## Polar metabolites in mid-trimester plasma of pregnant women without PCOS who delivered at term

Blood plasma was collected in EDTA tubes at 24–28 weeks of gestation from pregnant women without polycystic ovary syndrome whose pregnancies went to term. Polar metabolites were measured with a targeted panel using hydrophilic-interaction chromatography and multiple reaction monitoring against authentic standards. These women serve as the reference group in a study of metabolic signatures of PCOS and preterm birth.

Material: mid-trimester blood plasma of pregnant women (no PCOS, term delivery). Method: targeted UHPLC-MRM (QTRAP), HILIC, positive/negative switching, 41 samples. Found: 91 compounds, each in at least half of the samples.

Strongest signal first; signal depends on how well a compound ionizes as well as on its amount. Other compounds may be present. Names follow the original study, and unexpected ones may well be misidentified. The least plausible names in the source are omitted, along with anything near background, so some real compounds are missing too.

| Molecule | Seen in |
| --- | --- |
| Uric acid | 41/41 |
| Glutamine | 41/41 |
| Lactic acid | 41/41 |
| myo-Inositol | 41/41 |
| Lysine | 41/41 |
| Cystine | 41/41 |
| Valine | 41/41 |
| Alanine | 41/41 |
| 3-Hydroxybutyric acid | 41/41 |
| Threonine | 41/41 |
| Histidine | 41/41 |
| Leucine | 41/41 |
| Tryptophan | 41/41 |
| Glyceric acid | 41/41 |
| Phenylalanine | 41/41 |
| Isoleucine | 41/41 |
| Creatine | 41/41 |
| Hydroxyproline | 41/41 |
| Gluconic acid | 41/41 |
| Creatinine | 41/41 |
| Serine | 41/41 |
| Glycerophosphocholine | 41/41 |
| Acetylglycine | 30/41 |
| Methionine | 41/41 |
| Dimethylglycine | 31/41 |
| Phenylacetylglutamine | 41/41 |
| Tyrosine | 41/41 |
| Threonic acid | 41/41 |
| Citric acid | 41/41 |
| Proline | 41/41 |
| Asparagine | 41/41 |
| Carnitine | 41/41 |
| Glutamic acid | 41/41 |
| Citrulline | 41/41 |
| Glycine | 41/41 |
| Arginine | 41/41 |
| Taurine | 38/41 |
| Xanthine | 37/41 |
| Uridine | 40/41 |
| 2-Hydroxybutyric acid | 40/41 |
| Aspartic acid | 41/41 |
| 2-Aminoadipic acid | 41/41 |
| Betaine | 41/41 |
| N-Acetylalanine | 41/41 |
| Choline | 41/41 |
| 3-Hydroxyisovaleric acid | 41/41 |
| AMP | 41/41 |
| Ornithine | 41/41 |
| ADMA | 41/41 |
| Pantothenic acid | 41/41 |
| Cystathionine | 30/41 |
| 1-Methylhistidine | 41/41 |
| 4-Acetamidobutanoic acid | 31/41 |
| Isocitric acid | 41/41 |
| Kynurenine | 41/41 |
| 3-Methylhistidine | 41/41 |
| Hypotaurine | 22/41 |
| Glycerol 3-phosphate | 41/41 |
| 5-Hydroxyindoleacetic acid | 41/41 |
| Succinic acid | 28/41 |
| Homocysteine | 41/41 |
| Malic acid | 41/41 |
| Phosphocholine | 41/41 |
| CAR 3:0 | 41/41 |
| Dimethylamine | 22/41 |
| Hypoxanthine | 37/41 |
| Ethylmalonic acid | 41/41 |
| Glutarylcarnitine | 41/41 |
| Pipecolic acid | 34/41 |
| Deoxycarnitine | 41/41 |
| 3-Hydroxy-3-methylglutaric acid | 41/41 |
| Pyroglutamic acid | 34/41 |
| Trimethyllysine | 41/41 |
| Homocitrulline | 27/41 |
| Methionine sulfoxide | 41/41 |
| N-Acetylglutamine | 35/41 |
| CAR 2:0 | 38/41 |
| 1-Methyladenosine | 41/41 |
| 2-Aminobutyric acid | 35/41 |
| cis-Aconitic acid | 41/41 |
| N-Acetylputrescine | 41/41 |
| Inosine | 34/41 |
| 5-Hydroxylysine | 41/41 |
| N-Acetylneuraminic acid | 39/41 |
| Trigonelline | 34/41 |
| 4-Pyridoxic acid | 33/41 |
| N2,N2-Dimethylguanosine | 41/41 |
| Cytidine | 40/41 |
| 4-Guanidinobutanoic acid | 29/41 |
| Adenosine | 41/41 |
| Thiamine | 41/41 |

Uric acid leads the list, followed by glutamine, lactate and myo-inositol, with the essential and branched-chain amino acids close behind. Signal in a targeted panel depends on each compound's ionization as well as its amount, so ranks across compounds are approximate. The ketone body 3-hydroxybutyric acid ranks fairly high, in line with the increased fat use of later pregnancy.